Leaf metabolite differences between Amaranthus cruentus cultivars Hopi Red Dye and Golden Giant

Hopi Red Dye and Golden Giant are cultivars of Amaranthus cruentus. Hopi Red Dye is known for deep red foliage and flowers coloured by betalain pigments, and Golden Giant is a pale-seeded grain type. Leaves from two-month-old plants grown side by side in a greenhouse were pooled from several individuals per sample, freeze-dried and profiled by untargeted liquid chromatography–tandem mass spectrometry.

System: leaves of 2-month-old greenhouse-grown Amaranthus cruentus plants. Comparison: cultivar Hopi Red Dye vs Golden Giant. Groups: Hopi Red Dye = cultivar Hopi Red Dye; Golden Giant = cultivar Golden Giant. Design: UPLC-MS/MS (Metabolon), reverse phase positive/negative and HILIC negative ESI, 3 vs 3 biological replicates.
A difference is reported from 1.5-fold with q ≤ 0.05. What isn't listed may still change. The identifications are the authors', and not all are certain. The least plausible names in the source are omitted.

Of 333 compounds compared, 49 were higher and 60 lower in “Hopi Red Dye” than in “Golden Giant”.

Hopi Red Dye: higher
molecule	fold	consistent replicates
Ribonic acid	9.9x	3/3
Guanine	8.5x	3/3
Leu-Gly	6.1x	3/3
4-Acetamidobutanoic acid	5.8x	3/3
Nicotinic acid	5.4x	3/3
Nicotinamide	5x	3/3
Dopamine	4.9x	3/3
Maltose	4.5x	3/3
N-Acetylmethionine sulfoxide	4.3x	3/3
Saccharopine	3.8x	3/3
DGMG 18:3 (tentative)	3.4x	3/3
Galactaric acid	3.3x	3/3
GABA	3.2x	3/3
Glycolic acid	2.9x	3/3
N-Acetylmethionine	2.8x	3/3
gamma-Glu-Glu	2.7x	3/3
N6-Acetyllysine	2.7x	3/3
N-Acetylisoleucine	2.6x	3/3
Hypoxanthine	2.6x	3/3
gamma-Glu-Ile (tentative)	2.2x	3/3
N6-Methyladenosine	2.2x	3/3
Carboxyethyl-GABA	2.1x	3/3
Gentisic acid 5-glucoside	2x	3/3
Malonic acid	2x	3/3
Aconitic acid	1.9x	3/3
MGMG 18:3 (tentative)	1.8x	3/3
gamma-Glu-Val	1.8x	3/3
Adenine	1.8x	3/3
Pantothenic acid	1.8x	3/3
Dehydroascorbic acid	1.7x	3/3
3-Methyl-2-oxobutanoic acid	1.7x	3/3
Tryptophan	1.7x	3/3
2-Oxoarginine (tentative)	1.7x	3/3
LPG 16:0 (tentative)	1.7x	3/3
Gly-Val	1.7x	3/3
Methionine sulfoxide	1.7x	3/3
2'-O-Methylcytidine	1.7x	3/3
Histidine	1.7x	3/3
Cytidine 2',3'-cyclic phosphate	1.7x	3/3
Ribose	1.7x	3/3
N-Acetylthreonine	1.6x	3/3
Allantoin	1.6x	3/3
Glycerophosphoethanolamine	1.6x	3/3
Cytidine	1.6x	3/3
SQMG 18:3 (tentative)	1.6x	3/3
beta-Alanine	1.6x	3/3
Pro-Ala	1.5x	3/3
Isoleucine	1.5x	3/3
Pyridoxal	1.5x	3/3

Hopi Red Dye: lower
molecule	fold	consistent replicates
AMP	74x	3/3
NMN	17x	3/3
Rutin	13x	3/3
Tryptamine	9.5x	3/3
Salicylate glucoside	4.8x	3/3
N-Acetylarginine	4.4x	3/3
Phosphoethanolamine	3.9x	2/2
Histamine	3.6x	3/3
1-Methyladenine	3.5x	3/3
N-Formylanthranilic acid	3.4x	3/3
PE 16:0_18:1	3.4x	2/2
Kaempferol 3-O-glucoside or Kaempferol 3-O-galactoside	3.3x	3/3
PI 16:0_18:1 (tentative)	3.3x	3/3
2,3-Dihydroxyisovaleric acid	3.2x	3/3
gamma-Tocopherol or beta-Tocopherol	3x	3/3
Citrulline	2.9x	3/3
Feruloylquinic acid	2.8x	2/2
N-Acetylputrescine	2.8x	3/3
N-Acetylhistamine	2.7x	3/3
UMP	2.6x	3/3
LPC 18:1 (tentative)	2.5x	3/3
Pi-Methylimidazoleacetic acid	2.5x	3/3
NAD+	2.4x	3/3
PC 16:0_18:1	2.4x	3/3
LPC 18:1	2.4x	2/2
Phytosphingosine	2.2x	3/3
Phosphocholine	2.2x	3/3
N-Acetylglucosaminylasparagine	2.2x	3/3
Ascorbic acid	2.2x	3/3
PC 18:0_18:1	2.2x	3/3
1-Methylhistidine	2.2x	3/3
Dehydrophytosphingosine (tentative)	2x	3/3
N-Carbamoylputrescine	2x	3/3
PC 18:1_18:2 (tentative)	2x	3/3
3-Methylcytidine	1.9x	3/3
3-Phosphoglyceric acid	1.9x	3/3
Spermidine	1.9x	3/3
N-Acetylglutamic acid	1.9x	3/3
Oxalic acid	1.8x	3/3
Gulonic acid (tentative)	1.8x	3/3
Uric acid	1.8x	3/3
Glutamine	1.7x	3/3
Nicotianamine	1.7x	3/3
3-Amino-2-piperidone	1.7x	2/2
N-Monomethylarginine	1.7x	3/3
Imidazoleacetic acid	1.7x	3/3
1-Methyl-4-imidazoleacetic acid	1.7x	3/3
Nicotinic acid riboside	1.7x	3/3
Ornithine	1.7x	3/3
Oleoyl ethanolamide	1.7x	3/3
Allantoic acid	1.7x	3/3
Inosine	1.6x	3/3
Pyruvic acid	1.6x	3/3
Phenethylamine	1.6x	3/3
N-Methylproline	1.6x	3/3
Sedoheptulose 7-phosphate	1.6x	3/3
3-Methoxytyramine	1.6x	3/3
Stigmasterol	1.6x	3/3
Cysteine	1.6x	3/3
Xanthine	1.5x	3/3

Several phenolic compounds are lower in Hopi Red Dye, including rutin, a kaempferol hexoside, salicylate glucoside and feruloylquinic acid. AMP and NMN show the largest decreases, whereas ribonic acid, guanine, nicotinic acid, nicotinamide and dopamine are among the compounds higher in Hopi Red Dye. Several membrane phospholipids (PC, PE and PI species) are also lower in Hopi Red Dye.